# TG 16:1_35:2

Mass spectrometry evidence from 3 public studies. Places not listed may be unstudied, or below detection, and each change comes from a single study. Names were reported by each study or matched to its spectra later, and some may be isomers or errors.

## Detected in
breast cancer cell lines (Homo sapiens)	1 study
EO771 cells (Mus musculus)	1 study
blubber (Tursiops truncatus)	1 study

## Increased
mouse EO771 breast cancer cells | palmitoleic acid (5 µM, 2 days) vs DMSO | 16× (n=3)